# Metabolites detected in feces of people with Crohn's disease, with and without Clostridioides difficile infection

Stool was collected from adults with Crohn's disease, a chronic inflammatory bowel disease, who had not taken antibiotics in the previous month. Some of them were also infected with Clostridioides difficile, as judged by toxin gene testing and symptoms. The extracts were profiled by untargeted liquid chromatography–mass spectrometry. Bile acids matter here because some of them trigger germination of C. difficile spores in the gut.

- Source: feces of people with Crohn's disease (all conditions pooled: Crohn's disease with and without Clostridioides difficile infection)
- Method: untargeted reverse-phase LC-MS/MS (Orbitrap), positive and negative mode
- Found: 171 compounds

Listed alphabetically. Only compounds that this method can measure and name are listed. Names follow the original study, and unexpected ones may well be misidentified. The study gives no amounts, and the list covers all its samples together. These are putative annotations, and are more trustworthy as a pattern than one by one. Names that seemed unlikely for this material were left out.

- 12-Ketodeoxycholic acid
- 13-HODE
- 2-Hydroxy-3-methylbutyric acid
- 2-Hydroxybutyric acid
- 3-Hydroxybenzoic acid
- 3-Hydroxyphenylacetic acid
- 3-Methyl-2-oxobutanoic acid
- 3-Methyl-2-oxovaleric acid
- 3-Oxocholic acid
- 4-Hydroxycinnamic acid
- 4-Pyridoxic acid
- 5'-Methylthioadenosine
- 5-Hydroxyindoleacetic acid
- 5-Methyluridine
- 7-Ketodeoxycholic acid
- 7-Methylguanine
- 9-HODE
- Adenine
- Adenosine
- Ala-Leu
- alpha-Linolenic acid
- alpha-Tocopherol
- Arachidonic acid
- Arg-Pro
- Arginine
- Aspartic acid
- Azelaic acid
- Benzoic acid
- beta-Alanine
- beta-Sitosterol
- Bilirubin
- Biotin
- Cadaverine
- Capric acid
- CAR 14:0
- CAR 16:0
- CAR 18:0
- CAR 18:1
- CAR 18:2
- CAR 4:0
- Catechin
- Cer 18:0;O2/16:0
- Cer 18:1;O2/16:0
- Cholest-4-en-3-one
- Cholic acid
- Choline
- Citrulline
- Creatine
- Creatinine
- Daidzein
- Deoxyadenosine
- Deoxycholic acid
- Deoxyinosine
- Deoxyuridine
- DG 18:1_18:2
- DG 18:2_18:2
- Dihydrocaffeic acid
- Dihydrodaidzein
- Docosahexaenoic acid
- Docosapentaenoic acid
- Enterodiol
- Equol
- FA 20:2
- Ferulic acid
- GABA
- Galacturonic acid
- gamma-Glu-Leu
- gamma-Glu-Phe
- Genistein
- Glucosamine
- Glutamic acid
- Glutamine
- Glutaric acid
- Glyceric acid
- Glycine
- Glycochenodeoxycholic acid
- Glycocholic acid
- Glycodeoxycholic acid
- Guanine
- Guanosine
- Histidine
- Hydroxyisocaproic acid
- Hypoxanthine
- Indole-3-acetic acid
- Indole-3-carboxaldehyde
- Indole-3-propionic acid
- Indoleacrylic acid
- Indolelactic acid
- Inosine
- Isobutyrylglycine
- Isoleucine
- Isovalerylglycine
- Lactose
- Leu-Ala
- Leu-Leu
- Leu-Phe
- Leu-Thr
- Leucine
- Linoleic acid
- LPC 16:0
- LPC 16:1
- LPC 18:0
- LPC 18:1
- LPC 18:2
- LPE 16:0
- LPE 16:1
- LPE 18:0
- LPE 18:1
- LPE 18:2
- Lys-Leu
- Lys-Val
- Lysine
- Malic acid
- Methionine
- MG 18:2
- myo-Inositol
- Myristic acid
- N-Acetylcadaverine
- N-Acetylglutamic acid
- N-Acetylleucine
- N-Acetylneuraminic acid
- N-Acetylputrescine
- N-Acetylvaline
- N6-Acetyllysine
- Nicotinic acid
- Ornithine
- p-Cresol sulfate
- Palmitoylethanolamide
- PC 16:0_16:0
- PC 18:0_20:4
- PC 18:2_18:2
- PE 16:0_16:0
- PE 16:0_18:2
- PE 18:1_18:2
- PG 16:0_18:1
- Phe-Val
- Phenylacetylglutamine
- Phenyllactic acid
- Pro-Pro
- Protocatechuic acid
- Putrescine
- Pyridoxal
- Pyroglutamic acid
- Quinic acid
- Riboflavin
- Serine
- SM 18:1;O2/16:0
- Sphinganine
- Sphingosine
- Stearic acid
- Succinic acid
- Taurine
- Taurochenodeoxycholic acid
- Thr-Leu
- Threonine
- Tryptophan
- Tyr-Ile
- Tyramine
- Tyrosine
- Uracil
- Uric acid
- Uridine
- Urocanic acid
- Ursodeoxycholic acid
- Vaccenic acid
- Val-Ala
- Val-Ile
- Val-Leu
- Val-Phe
- Valine
- Xanthine

Primary bile acids (cholic acid), their glycine and taurine conjugates and bacterially formed secondary bile acids (deoxycholic, ursodeoxycholic, oxo- and keto-derivatives) are all reported. Many other names are products of gut bacteria, including indole-3-propionic acid, indolelactic acid, p-cresol sulfate, phenylacetylglutamine, and equol and dihydrodaidzein made from dietary daidzein. Names come from untargeted annotation, and the list pools patients with and without C. difficile infection.